# Polar metabolites detected in human iPSC-derived 3D engineered heart tissues

Small three-dimensional heart tissues were built around flexible pillars from human induced pluripotent stem cell-derived cardiomyocytes mixed with a small share of adult cardiac fibroblasts. They were left untreated or exposed to a DMSO vehicle or to 1 or 5 µM doxorubicin for one or two days. Doxorubicin is an anthracycline chemotherapy drug whose use is limited by damage to the heart. Polar metabolites were extracted directly from each tissue on its pillars after its contractile force was recorded, then measured with targeted LC-MS/MS methods aimed at central carbon and energy metabolism.

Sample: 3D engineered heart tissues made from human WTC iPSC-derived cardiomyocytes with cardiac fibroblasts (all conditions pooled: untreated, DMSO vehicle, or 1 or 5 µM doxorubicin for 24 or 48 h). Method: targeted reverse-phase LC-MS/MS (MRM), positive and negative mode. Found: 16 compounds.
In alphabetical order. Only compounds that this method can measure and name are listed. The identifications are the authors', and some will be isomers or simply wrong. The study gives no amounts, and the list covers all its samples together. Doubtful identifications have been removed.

2-Hydroxyglutaric acid
2-Oxoglutaric acid
Adenosine
Aspartic acid
CAR 4:0
cis-Aconitic acid
Citric acid
Fumaric acid
Glutamic acid
Guanosine
Isocitric acid
Malic acid
NAD+
NADH
Pyruvic acid
Succinic acid

Most of the names are tricarboxylic acid cycle intermediates, from citrate, cis-aconitate and isocitrate through 2-oxoglutarate, succinate, fumarate and malate, together with pyruvate and the redox pair NAD+ and NADH. 2-Hydroxyglutarate, the amino acids aspartate and glutamate, the nucleosides adenosine and guanosine, and the short-chain acylcarnitine CAR 4:0 round out the list. Because the panel was targeted, it reflects the compounds the methods were designed to measure and is not a survey of everything in the tissue.